# CE 18:2

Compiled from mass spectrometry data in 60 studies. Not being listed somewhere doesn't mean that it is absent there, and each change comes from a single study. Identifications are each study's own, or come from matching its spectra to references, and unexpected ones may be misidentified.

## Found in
- blood plasma (Homo sapiens): 14 studies
- blood serum (Homo sapiens): 5 studies
- heart (Mus musculus): 3 studies
- liver (Mus musculus): 3 studies
- breast cancer cell lines (Homo sapiens): 2 studies
- blood plasma (Mus musculus): 2 studies
- blood plasma (Gadus morhua): 1 study
- blood serum (Gallus gallus): 1 study
- blood (Homo sapiens): 1 study
- Huh7 cells (Homo sapiens): 1 study
- skeletal muscle (Homo sapiens): 1 study
- heart left ventricle (Homo sapiens): 1 study
- colorectal tumor (Homo sapiens): 1 study
- LIM1215 cells (Homo sapiens): 1 study
- breast milk (Homo sapiens): 1 study
- N/TERT-1 cells (Homo sapiens): 1 study
- saliva (Homo sapiens): 1 study
- urine (Homo sapiens): 1 study
- gingiva (Homo sapiens): 1 study
- meningioma (Homo sapiens): 1 study
- OVCAR-8 cells (Homo sapiens): 1 study
- 786-O cells (Homo sapiens): 1 study
- cerebral cortex (Homo sapiens): 1 study
- corpus callosum (Homo sapiens): 1 study
- EO771 cells (Mus musculus): 1 study
- gastrocnemius muscle (Mus musculus): 1 study
- bone marrow-derived osteoclasts (Mus musculus): 1 study
- spleen B cells (Mus musculus): 1 study
- skin (Mus musculus): 1 study
- C2C12 cells (Mus musculus): 1 study
- milk (Mus musculus): 1 study
- inner ear (Mus musculus): 1 study
- brown adipose tissue (Mus musculus): 1 study
- kidney (Mus musculus): 1 study
- retina (Mus musculus): 1 study
- colon contents (Mus musculus): 1 study
- colon contents (Mus musculus with Trichinella spiralis): 1 study
- alveolar macrophages (Mus musculus): 1 study
- liver (Rattus norvegicus): 1 study
- liver (Sus scrofa): 1 study
- blubber (Tursiops truncatus): 1 study

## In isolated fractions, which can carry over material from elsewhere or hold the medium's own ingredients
- Huh7 cells, Golgi apparatus (Homo sapiens): 1 study
- blood plasma, very-low-density lipoproteins (Homo sapiens): 1 study

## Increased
- osteoclasts differentiated with RANKL from mouse bone marrow-derived macrophages | Darapladib vs no inhibitor, both during 5 days of RANKL-induced osteoclast differentiation | 2.6-fold (n=5)
- liver of male ICR mice | high-fat diet vs control diet | 4-fold (n=6)
- human OVCAR-8 ovarian carcinoma cells | MMD knockout vs non-targeting control | 1.6-fold (n=3)

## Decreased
- mouse EO771 breast cancer cells | palmitoleic acid (5 µM, 2 days) vs DMSO | 1.5-fold (n=3)
- liver of male ICR mice | L. paracasei IMAUJBC1 vs saline, both on a high-fat diet | 2.2-fold (n=6)